Title: PC 17:1_18:2

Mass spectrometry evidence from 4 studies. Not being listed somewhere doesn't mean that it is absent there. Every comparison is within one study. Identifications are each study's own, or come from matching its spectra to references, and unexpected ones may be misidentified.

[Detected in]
• blood plasma (Homo sapiens) [1 study]
• gingiva (Homo sapiens) [1 study]
• skin (Mus musculus) [1 study]

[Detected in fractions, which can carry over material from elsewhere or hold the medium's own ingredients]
• flight muscle, mitochondria (Drosophila melanogaster) [1 study]